## Metabolites detected in culture medium of human PANC-1 pancreatic cancer cells (positive-mode LC-MS)

This is the supernatant of PANC-1 human pancreatic ductal adenocarcinoma cells, analysed by untargeted liquid chromatography–mass spectrometry in positive ion mode. Samples from cells with a CRISPR knockout of GRPEL1 and from control cells are pooled. GRPEL1 acts as a nucleotide exchange factor for the mitochondrial Hsp70 chaperone that drives protein import into mitochondria. Spent medium mixes the original medium's components with material that cells release.

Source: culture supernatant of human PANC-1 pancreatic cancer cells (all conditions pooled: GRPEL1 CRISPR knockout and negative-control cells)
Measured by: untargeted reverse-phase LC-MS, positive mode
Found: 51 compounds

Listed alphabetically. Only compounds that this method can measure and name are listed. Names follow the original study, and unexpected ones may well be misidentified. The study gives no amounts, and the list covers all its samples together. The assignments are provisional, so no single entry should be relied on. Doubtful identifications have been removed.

7-Methylguanosine
Arginine
CAR 14:0
CAR 18:1
CAR 4:0
Cer 18:1;O2/16:0
Choline
Creatine
Dimethylarginine
Folic acid
Glutamic acid
Glutamine
Glutathione
Glycerophosphocholine
Guanine
Histidine
Inosine
Isoleucine
Kynurenine
Leucine
LPC 16:0
LPC 16:1
LPC 18:1
LPE 16:0
Methionine
N2,N2-Dimethylguanosine
N6-Methyladenosine
Nicotinamide
Pantothenic acid
PC 14:0_18:0
PC 16:0_22:6
PC 18:0_18:2
PC 18:0_20:4
PC 18:0_22:6
PC P-18:0/20:4
PE P-18:0/20:4
Phenylalanine
Phosphocholine
Pro-Leu
Proline
Pyridoxal
Riboflavin
Serine
Spermidine
Sphinganine
Threonine
Tryptophan
Tyrosine
Uracil
Valine
Xanthosine

Positive mode picks up basic and zwitterionic compounds. Most proteinogenic amino acids appear, along with medium vitamins such as folic acid, riboflavin, pyridoxal and nicotinamide. Modified nucleosides such as 7-methylguanosine, N2,N2-dimethylguanosine and N6-methyladenosine were also annotated; these come from RNA turnover.